**Metabolites detected in Holstein dairy cow blood plasma by HILIC LC-MS in negative ion mode**

Blood plasma was collected from postpartum Holstein cows: healthy animals, and cows with left displaced abomasum both on the day of diagnosis and two weeks after surgical correction. Left displaced abomasum is a displacement of the fourth stomach compartment to the left side of the abdomen. It typically occurs soon after calving and is linked to negative energy balance and fat mobilization. Surgery fixes the abomasum back in place through the abdominal wall. The samples were profiled by untargeted hydrophilic interaction chromatography with high-resolution mass spectrometry in negative ion mode, and this page lists the compounds identified across all samples together.

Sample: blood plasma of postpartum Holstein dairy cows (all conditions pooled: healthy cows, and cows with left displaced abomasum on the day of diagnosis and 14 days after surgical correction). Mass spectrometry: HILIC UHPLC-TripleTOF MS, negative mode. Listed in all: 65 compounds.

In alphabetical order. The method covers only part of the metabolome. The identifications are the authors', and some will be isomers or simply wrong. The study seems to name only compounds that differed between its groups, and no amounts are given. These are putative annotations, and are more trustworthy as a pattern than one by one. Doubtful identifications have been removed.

* 16-Hydroxyhexadecanoic acid
* 2-Hydroxy-3-methylbutyric acid
* 3-Hydroxybutyric acid
* 3-Hydroxydecanoic acid
* 3-Methoxy-4-hydroxyphenylglycol sulfate
* 3-Methylhistidine
* 5-Methyluridine
* Acetylglycine
* Allantoin
* Arachidic acid
* Arachidonic acid
* Ascorbic acid
* Asparagine
* Benzoic acid
* Carnosine
* Catechol
* Cholesterol sulfate
* cis-9,10-Epoxystearic acid
* Citrulline
* Creatinine
* Cytidine
* Deoxyuridine
* Erucic acid
* FA 20:1
* FA 20:2
* FA 22:5
* FA 24:1
* gamma-Linolenic acid
* Glutamine
* Glycine
* Glycochenodeoxycholic acid
* Gulonolactone
* Heptadecanoic acid
* Hippuric acid
* Hydrocinnamic acid
* Indole-3-propionic acid
* Indolelactic acid
* Indoxyl sulfate
* Ketoleucine
* Lactic acid
* Lauric acid
* Leucine
* Linoleic acid
* Methionine
* myo-Inositol
* Myristic acid
* Myristoleic acid
* N2-Acetylornithine
* Oleic acid
* Palmitic acid
* Pantothenic acid
* Pentadecanoic acid
* Phenol
* Propionylglycine
* Protocatechuic acid
* Salicylic acid
* Salicyluric acid
* Serine
* Taurochenodeoxycholic acid
* Taurolithocholic acid
* Threonine
* Thymidine
* Tryptophan
* Uracil
* Valine

Free fatty acids of many chain lengths make up a large part of the list, alongside the ketone body 3-hydroxybutyric acid and amino acids. Several aromatic compounds that largely arise from gut or rumen microbial breakdown of plant material or amino acids are detected, including hippuric acid, indoxyl sulfate, indole-3-propionic acid, phenol, catechol and salicylic acid. Citrate was used as the anticoagulant when this plasma was prepared, so citrate levels in these samples cannot be interpreted.